Amino acids and biogenic amines in uninduced human HEK293 Jump-In T-REx cells carrying doxycycline-inducible SLC7A3

Human HEK293 Jump-In T-REx cells carry a doxycycline-inducible copy of SLC7A3, a cationic amino acid transporter that moves arginine, lysine and ornithine. These cells were grown overnight in normal DMEM with serum and no doxycycline, so the transgene stays off. After washing, intracellular metabolites were extracted in cold methanol and measured with a targeted kit covering amino acids and biogenic amines.

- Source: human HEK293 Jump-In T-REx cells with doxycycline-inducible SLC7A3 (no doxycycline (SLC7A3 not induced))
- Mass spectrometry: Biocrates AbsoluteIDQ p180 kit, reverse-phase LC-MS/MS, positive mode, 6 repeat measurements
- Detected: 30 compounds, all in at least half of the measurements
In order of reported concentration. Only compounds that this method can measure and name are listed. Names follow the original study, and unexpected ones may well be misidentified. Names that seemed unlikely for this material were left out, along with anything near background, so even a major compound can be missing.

| molecule | seen in |
| --- | --- |
| Glutamine | 6/6 |
| Glutamic acid | 6/6 |
| Threonine | 6/6 |
| Glycine | 6/6 |
| Taurine | 6/6 |
| Valine | 6/6 |
| Proline | 6/6 |
| Isoleucine | 6/6 |
| Leucine | 6/6 |
| Serine | 6/6 |
| Alanine | 6/6 |
| Phenylalanine | 6/6 |
| Tyrosine | 6/6 |
| Lysine | 6/6 |
| Methionine | 6/6 |
| Aspartic acid | 6/6 |
| Arginine | 6/6 |
| Histidine | 6/6 |
| Asparagine | 6/6 |
| Creatinine | 6/6 |
| Tryptophan | 6/6 |
| trans-4-Hydroxyproline | 6/6 |
| 2-Aminoadipic acid | 6/6 |
| Citrulline | 6/6 |
| Methionine sulfoxide | 6/6 |
| Ornithine | 6/6 |
| Spermidine | 6/6 |
| Putrescine | 6/6 |
| Spermine | 6/6 |
| SDMA | 4/6 |

Glutamine and glutamate lead the list, followed by threonine, glycine and taurine, which is typical of the free amino acid pool of cultured cells. The six replicates are wells from a single experiment, not independent cultures. Only compounds covered by the targeted panel can appear, so the ranking reflects that panel and not the whole metabolome.